Title: PE O-18:0_22:4

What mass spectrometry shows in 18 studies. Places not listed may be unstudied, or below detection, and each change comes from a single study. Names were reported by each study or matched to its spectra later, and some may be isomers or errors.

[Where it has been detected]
- heart (Mus musculus)  3 studies
- blood serum (Homo sapiens)  1 study
- blood plasma (Homo sapiens)  1 study
- breast cancer xenograft (Homo sapiens with Mus musculus)  1 study
- breast cancer xenograft (Homo sapiens with Mus musculus with Gallus gallus)  1 study
- DLD-1 cells (Homo sapiens)  1 study
- LIM1215 cells (Homo sapiens)  1 study
- OVCAR-8 cells (Homo sapiens)  1 study
- 786-O cells (Homo sapiens)  1 study
- PANC-1 cells (Homo sapiens)  1 study
- SW1990 cells (Homo sapiens)  1 study
- breast cancer cell lines (Homo sapiens)  1 study
- skin (Mus musculus)  1 study
- colon (Mus musculus)  1 study
- C2C12 cells (Mus musculus)  1 study
- renal proximal tubule cells (Mus musculus)  1 study
- skeletal muscle satellite cells (Ovis aries)  1 study
- liver (Sus scrofa)  1 study

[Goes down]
- steroid-induced ONFH stage III/IV vs stage I/II — blood plasma of adult humans — 1.8× (n=9)